Metabolites in Changsha stinky tofu brine after 60 days of fermentation versus fresh brine

Brine for Changsha stinky tofu is produced by fermenting plant materials and soybean products with salt, allowing a mixed bacterial community to grow over about two months. This comparison sets brine at 60 days against fresh brine, using untargeted positive-mode LC-MS. Bacterial metabolism of tryptophan, tyrosine and phenylalanine is central to how the brine's indole and phenol flavour compounds form.

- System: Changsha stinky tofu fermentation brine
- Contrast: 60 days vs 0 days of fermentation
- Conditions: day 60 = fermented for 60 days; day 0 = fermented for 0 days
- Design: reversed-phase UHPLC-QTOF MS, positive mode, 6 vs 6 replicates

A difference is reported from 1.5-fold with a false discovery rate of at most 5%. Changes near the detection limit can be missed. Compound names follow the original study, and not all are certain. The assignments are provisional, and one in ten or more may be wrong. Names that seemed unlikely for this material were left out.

Of 82 compounds tested, 31 were higher and 31 lower in “day 60” than in “day 0”.

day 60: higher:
- Indole-3-acetic acid [700×, 6/6 agree]
- Indole-3-propionic acid [270×, 6/6 agree]
- 2-Piperidone [27×, 6/6 agree]
- Trp-Ile [26×, 6/6 agree]
- Phe-Ile [26×, 6/6 agree]
- Ile-Ala [21×, 6/6 agree]
- Ile-Leu [18×, 6/6 agree]
- Indole-3-carboxylic acid [17×, 6/6 agree]
- Tyr-Leu [9.9×, 6/6 agree]
- Val-Phe [7.9×, 6/6 agree]
- Phe-Ala [7×, 6/6 agree]
- Indolelactic acid [6.1×, 6/6 agree]
- Lys-Leu [5.7×, 6/6 agree]
- Thr-Leu [5.5×, 6/6 agree]
- Ala-Ile [5.4×, 6/6 agree]
- Indole-3-carboxaldehyde [5.2×, 6/6 agree]
- Phenylacetic acid [5.1×, 6/6 agree]
- Trp-Val [5.1×, 6/6 agree]
- Leu-Met [4.2×, 6/6 agree]
- Ile-Val [4.1×, 6/6 agree]
- gamma-Glu-Ile [3.5×, 6/6 agree]
- Val-Tyr [2.8×, 6/6 agree]
- Riboflavin [2.7×, 6/6 agree]
- Tetramethylpyrazine [2.6×, 6/6 agree]
- Val-Val [2.4×, 6/6 agree]
- Inosine [2.2×, 6/6 agree]
- Ser-Ile [2.2×, 6/6 agree]
- N-Acetylputrescine [2.1×, 6/6 agree]
- N-Acetylglutamic acid [1.8×, 6/6 agree]
- Pipecolic acid [1.5×, 6/6 agree]
- Phenethylamine [1.5×, 6/6 agree]

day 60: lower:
- Daidzin [190×, 6/6 agree]
- Choline [150×, 6/6 agree]
- LPC 18:2 [98×, 6/6 agree]
- Proline [49×, 6/6 agree]
- Tryptophan [39×, 6/6 agree]
- Arginine [39×, 6/6 agree]
- Pyroglutamic acid [34×, 6/6 agree]
- Isoleucine [25×, 6/6 agree]
- 3'-AMP [24×, 6/6 agree]
- LPE 18:2 [23×, 6/6 agree]
- LPC 16:0 [22×, 6/6 agree]
- Adenosine [21×, 6/6 agree]
- gamma-Glu-Leu [21×, 6/6 agree]
- Phenylalanine [15×, 6/6 agree]
- Tyrosine [14×, 6/6 agree]
- Lysine [12×, 6/6 agree]
- LPC 18:1 [11×, 6/6 agree]
- LPE 16:0 [7.4×, 6/6 agree]
- Thymine [7.3×, 6/6 agree]
- Soyasaponin I [5.5×, 6/6 agree]
- Val-Pro [3.9×, 6/6 agree]
- 2-Pyrrolidinone [3.5×, 6/6 agree]
- 5-Hydroxymethylfurfural [3.5×, 6/6 agree]
- Glutamic acid [3×, 6/6 agree]
- Pantothenic acid [2.8×, 6/6 agree]
- GABA [2.8×, 6/6 agree]
- Methionine [2.6×, 6/6 agree]
- Cyclo(Leu-Pro) [2.5×, 6/6 agree]
- Nicotinic acid [2.4×, 6/6 agree]
- Dehydrosoyasaponin I [2.3×, 6/6 agree]
- Genistein [1.6×, 6/6 agree]

By this stage, free amino acids are depleted many-fold, including tryptophan, arginine, isoleucine, phenylalanine, tyrosine and lysine. Indole-3-acetic acid, indole-3-propionic acid and various hydrophobic dipeptides accumulate. The loss of choline, lysophosphatidylcholines and the isoflavone glycoside daidzin points to extensive breakdown of soybean-derived lipids and glycosides.